Nicotinic acid ribonucleoside

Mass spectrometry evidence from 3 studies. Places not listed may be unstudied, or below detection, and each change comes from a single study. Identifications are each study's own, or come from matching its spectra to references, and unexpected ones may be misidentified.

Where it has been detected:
- leaf (Avena sativa)  1 study
- root (Nicotiana tabacum)  1 study
- cultured cells (Streptomyces virginiae)  1 study